Title: Val-Gln

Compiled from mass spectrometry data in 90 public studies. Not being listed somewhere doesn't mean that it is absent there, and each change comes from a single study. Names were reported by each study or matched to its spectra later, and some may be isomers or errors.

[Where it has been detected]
- feces (Mus musculus)  14 studies
- feces (Homo sapiens)  9 studies
- liver (Mus musculus)  4 studies
- cecal contents (Mus musculus)  4 studies
- intestinal contents (Mus musculus)  3 studies
- gastrocnemius muscle (Mus musculus)  2 studies
- longissimus dorsi muscle (Ovis aries)  2 studies
- intestinal contents (Acrossocheilus fasciatus)  1 study
- cultured cells (Alexandrium pacificum)  1 study
- whole plant (Arabidopsis thaliana)  1 study
- fruiting body (Auricularia heimuer)  1 study
- taproot (Beta vulgaris)  1 study
- midgut (Bombyx mori)  1 study
- whole larva (Bombyx mori)  1 study
- liver (Bos grunniens)  1 study
- jejunal contents (Bos taurus)  1 study
- antler tip mesenchyme (Cervus nippon)  1 study
- larva (Danio rerio)  1 study
- bulbil (Dioscorea polystachya)  1 study
- brain (Eleutheronema tetradactylum)  1 study
- intestine (Eleutheronema tetradactylum)  1 study
- liver (Eleutheronema tetradactylum)  1 study
- cultured cells (Escherichia coli)  1 study
- feces (Felis catus)  1 study
- cecal contents (Gallus gallus)  1 study
- cecum (Gallus gallus)  1 study
- fermented soybean (Glycine max)  1 study
- HEK293 cells (Homo sapiens)  1 study
- blood plasma (Homo sapiens)  1 study
- colostrum (Homo sapiens)  1 study
- stomach (Homo sapiens)  1 study
- diabetic foot ulcer (Homo sapiens with Staphylococcus aureus)  1 study
- biliary organoids (Homo sapiens)  1 study
- bronchial epithelial lining fluid (Homo sapiens)  1 study
- skin (Homo sapiens)  1 study
- meconium (Homo sapiens)  1 study
- leukocytes (Homo sapiens)  1 study
- pancreas (Homo sapiens)  1 study
- intestinal contents (Micropterus salmoides)  1 study
- heart (Mus musculus)  1 study
- hepatocellular carcinoma (Mus musculus)  1 study
- 4T1 tumor (Mus musculus)  1 study
- intestine (Mus musculus)  1 study
- gut contents (Mus musculus)  1 study
- intestinal contents (Mus musculus with Escherichia coli)  1 study
- NIH-3T3 cells (Mus musculus)  1 study
- skeletal muscle (Mus musculus)  1 study
- visceral white adipose tissue (Mus musculus)  1 study
- quadriceps muscle (Mus musculus)  1 study
- embryonic fibroblasts (Mus musculus)  1 study
- brain (Mus musculus)  1 study
- cultured cells (Nostoc sp.)  1 study
- cultured cells (Pseudomonas umsongensis)  1 study
- blood plasma (Rattus norvegicus)  1 study
- cecal content (Rattus norvegicus)  1 study
- cultured cells (Saccharomyces cerevisiae)  1 study
- blood serum (Sus scrofa)  1 study
- oocytes (Sus scrofa)  1 study
- heart (Sus scrofa)  1 study
- fermented soybean (microbial community with Glycine max)  1 study

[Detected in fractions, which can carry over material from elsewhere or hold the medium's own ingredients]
- cultured cells, culture medium (Akkermansia muciniphila)  1 study
- cell suspension culture, soluble fraction (Arabidopsis thaliana)  1 study
- cultured cells, culture medium (Enterococcus faecalis)  1 study
- cultured cells, culture medium (Gordonia sp. HAEJ-1)  1 study
- cultured cells, culture medium (Lacticaseibacillus rhamnosus)  1 study
- cultured cells, culture medium (Leucobacter sp. HA-1 with Gordonia sp. HAEJ-1)  1 study
- cultured cells, culture medium (Limosilactobacillus fermentum)  1 study

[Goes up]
- uric acid (6400 µmol/L, 48 h) vs MRS medium alone [conditioned MRS medium of Lacticaseibacillus rhamnosus M2b cultures]: 1.6x (n=6)
- Pkm2 knockout (4-hydroxytamoxifen-induced Cre-ER) vs wild type [immortalized mouse embryonic fibroblasts (Pkm2 floxed, Cre-ER)]: 2.5x (n=4)
- day 20 post-fermentation vs day 0 steamed beans [black soybeans during Sojae Semen Praeparatum fermentation]: 5.4x (n=3)
- day 20 post-fermentation vs day 5 pre-fermentation [black soybeans during Sojae Semen Praeparatum fermentation]: 7.5x (n=3)
- acute wound edge day 1 vs unwounded skin [skin biopsies from the lower leg of older human adults]: 1.6x (n=13)
- acute wound edge day 7 vs unwounded skin [skin biopsies from the lower leg of older human adults]: 1.5x (n=13)
- chronic venous ulcer edge vs unwounded skin [skin biopsies from the lower leg of older human adults]: 3.6x (n=9)

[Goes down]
- expansion stage (115 days) vs initiation stage (70 days) [bulbils of field-grown Tiegun yam (Dioscorea polystachya)]: 6x (n=6)